## Negative-ion root metabolites of zucchini (Cucurbita pepo) seedlings under salt and hydrogen-rich water

Zucchini seedlings were kept for one day in plain water, in hydrogen-rich water (water carrying about 1,400 ppb dissolved H2), in 200 mM NaCl, or in the hydrogen-rich water together with NaCl, and their roots were profiled by widely targeted LC-MS/MS in negative-ion mode. Molecular hydrogen is reported to act as a mild signalling and antioxidant agent that can improve plant tolerance to abiotic stress. A 200 mM NaCl dose is a severe salt stress for this crop.

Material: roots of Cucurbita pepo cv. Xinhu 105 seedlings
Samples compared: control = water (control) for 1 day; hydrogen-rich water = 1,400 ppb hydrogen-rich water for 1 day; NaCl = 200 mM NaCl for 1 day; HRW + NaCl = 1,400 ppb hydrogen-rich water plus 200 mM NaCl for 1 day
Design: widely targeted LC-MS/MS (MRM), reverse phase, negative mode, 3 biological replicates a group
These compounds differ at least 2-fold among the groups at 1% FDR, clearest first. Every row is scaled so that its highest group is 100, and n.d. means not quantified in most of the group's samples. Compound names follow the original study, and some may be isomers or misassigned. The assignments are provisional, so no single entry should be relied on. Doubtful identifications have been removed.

2-Isopropylmalic acid: control = 11, hydrogen-rich water = 15, NaCl = 100, HRW + NaCl = 48
2-Hydroxyisocaproic acid: control = 31, hydrogen-rich water = 35, NaCl = 9, HRW + NaCl = 100
MGMG 18:2: control = 74, hydrogen-rich water = 100, NaCl = 6, HRW + NaCl = 25
Lactic acid: control = 13, hydrogen-rich water = 19, NaCl = 6, HRW + NaCl = 100
12-OPDA: control = 93, hydrogen-rich water = 100, NaCl = 12, HRW + NaCl = 26
Oxalic acid: control = 24, hydrogen-rich water = 27, NaCl = 6, HRW + NaCl = 100
13-HOTrE: control = 95, hydrogen-rich water = 100, NaCl = 20, HRW + NaCl = 33
Aspartic acid: control = 30, hydrogen-rich water = 18, NaCl = 100, HRW + NaCl = 34
Gly-Pro: control = 11, hydrogen-rich water = 16, NaCl = 25, HRW + NaCl = 100
Abscisic acid: control = 16, hydrogen-rich water = 12, NaCl = 100, HRW + NaCl = 35
Galactinol: control = 21, hydrogen-rich water = 25, NaCl = 100, HRW + NaCl = 80
Inosine (tentative): control = 27, hydrogen-rich water = 32, NaCl = 100, HRW + NaCl = 68
13-HODE (tentative): control = 76, hydrogen-rich water = 100, NaCl = 30, HRW + NaCl = 29
LPA 18:2: control = 21, hydrogen-rich water = 36, NaCl = 100, HRW + NaCl = 54
9-HODE (tentative): control = 80, hydrogen-rich water = 100, NaCl = 30, HRW + NaCl = 31
DGMG 18:3 (tentative): control = 100, hydrogen-rich water = 54, NaCl = 15, HRW + NaCl = 39
23,24-Dihydrocucurbitacin E: control = 94, hydrogen-rich water = 100, NaCl = 22, HRW + NaCl = 24
Trehalose 6-phosphate: control = 19, hydrogen-rich water = 21, NaCl = 100, HRW + NaCl = 56
Ketoleucine: control = 96, hydrogen-rich water = 100, NaCl = 25, HRW + NaCl = 62
3-Hydroxy-3-methylglutaric acid: control = 33, hydrogen-rich water = 38, NaCl = 57, HRW + NaCl = 100
9,12,13-TriHOME: control = 62, hydrogen-rich water = 100, NaCl = 32, HRW + NaCl = 51
Jasmonic acid: control = 29, hydrogen-rich water = 100, NaCl = 24, HRW + NaCl = 27
Sucrose (tentative): control = 25, hydrogen-rich water = 30, NaCl = 100, HRW + NaCl = 83
Indole-3-acetyl-aspartic acid: control = 31, hydrogen-rich water = 24, NaCl = 100, HRW + NaCl = 48
9,10,13-TriHOME: control = 61, hydrogen-rich water = 100, NaCl = 33, HRW + NaCl = 49
3-Methyl-2-oxovaleric acid (tentative): control = 96, hydrogen-rich water = 100, NaCl = 26, HRW + NaCl = 57
Isocucurbitacin D (tentative): control = 44, hydrogen-rich water = 100, NaCl = 24, HRW + NaCl = 46
3-Ureidopropionic acid: control = 29, hydrogen-rich water = 32, NaCl = 100, HRW + NaCl = 78
Glu-Leu: control = 31, hydrogen-rich water = 38, NaCl = 100, HRW + NaCl = 62
Chlorogenic acid (tentative): control = 20, hydrogen-rich water = 44, NaCl = 100, HRW + NaCl = 59
Jasmonoylisoleucine: control = 31, hydrogen-rich water = 100, NaCl = 38, HRW + NaCl = 37
Sinapic acid: control = 11, hydrogen-rich water = 20, NaCl = 17, HRW + NaCl = 100
Stachyose: control = 94, hydrogen-rich water = 100, NaCl = 27, HRW + NaCl = 54
UDP-galactose: control = 45, hydrogen-rich water = 35, NaCl = 100, HRW + NaCl = 53
Abscisic acid glucose ester: control = 29, hydrogen-rich water = 42, NaCl = 100, HRW + NaCl = 36
Xanthine: control = 35, hydrogen-rich water = 37, NaCl = 100, HRW + NaCl = 84
Raffinose (tentative): control = 100, hydrogen-rich water = 86, NaCl = 33, HRW + NaCl = 92
Pyroglutamic acid: control = 22, hydrogen-rich water = 28, NaCl = 100, HRW + NaCl = 96
Azelaic acid: control = 63, hydrogen-rich water = 100, NaCl = 26, HRW + NaCl = 44
Glucose 6-phosphate (tentative): control = 39, hydrogen-rich water = 46, NaCl = 100, HRW + NaCl = 96
Tryptophan: control = 42, hydrogen-rich water = 48, NaCl = 100, HRW + NaCl = 77
Phosphoethanolamine: control = 30, hydrogen-rich water = 37, NaCl = 100, HRW + NaCl = 69
Glutathione disulfide: control = 41, hydrogen-rich water = 29, NaCl = 100, HRW + NaCl = 56
Glycerophosphoinositol: control = 49, hydrogen-rich water = 43, NaCl = 100, HRW + NaCl = 42
Fructose 6-phosphate (tentative): control = 43, hydrogen-rich water = 49, NaCl = 100, HRW + NaCl = 92
UDP: control = 36, hydrogen-rich water = 54, NaCl = 82, HRW + NaCl = 100
p-Coumaroyl glucose: control = 36, hydrogen-rich water = 36, NaCl = 100, HRW + NaCl = 40
DGMG 18:2: control = 100, hydrogen-rich water = 36, NaCl = 25, HRW + NaCl = 86
Protocatechuic acid (tentative): control = 36, hydrogen-rich water = 37, NaCl = 51, HRW + NaCl = 100
NADP+: control = 50, hydrogen-rich water = 24, NaCl = 100, HRW + NaCl = 40
4-Hydroxybenzaldehyde: control = 100, hydrogen-rich water = 81, NaCl = 38, HRW + NaCl = 53
Gluconic acid: control = 45, hydrogen-rich water = 46, NaCl = 100, HRW + NaCl = 70
3-Methyl-2-oxobutanoic acid: control = 100, hydrogen-rich water = 91, NaCl = 45, HRW + NaCl = 75
LPG 16:0: control = 73, hydrogen-rich water = 45, NaCl = 100, HRW + NaCl = 74
LPA 16:0 (tentative): control = 100, hydrogen-rich water = 62, NaCl = 42, HRW + NaCl = 100
MGMG 18:3: control = 100, hydrogen-rich water = 68, NaCl = 36, HRW + NaCl = 68
DGMG 18:1: control = 77, hydrogen-rich water = 45, NaCl = 50, HRW + NaCl = 100
Fructose (tentative): control = 73, hydrogen-rich water = 100, NaCl = 48, HRW + NaCl = 60
2-Oxoadipic acid: control = 100, hydrogen-rich water = 67, NaCl = 49, HRW + NaCl = 52
Digalactosylglycerol: control = 44, hydrogen-rich water = 45, NaCl = 48, HRW + NaCl = 100
UMP: control = 63, hydrogen-rich water = 100, NaCl = 40, HRW + NaCl = 76

Abscisic acid, galactinol, sucrose and trehalose 6-phosphate are highest with salt alone and lower when hydrogen-rich water is added to the salt. Oxylipins such as 12-OPDA and 13-HOTrE are highest without salt. Jasmonic acid and jasmonoyl-isoleucine peak with hydrogen-rich water alone, while lactic, oxalic and 2-hydroxyisocaproic acid peak in the combined treatment.